Cholic acid glucuronide

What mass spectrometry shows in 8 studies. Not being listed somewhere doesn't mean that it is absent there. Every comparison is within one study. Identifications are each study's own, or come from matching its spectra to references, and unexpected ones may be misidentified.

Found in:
blood plasma (Homo sapiens)  4 studies
urine (Homo sapiens)  3 studies
feces (Homo sapiens)  1 study
blood serum (Homo sapiens)  1 study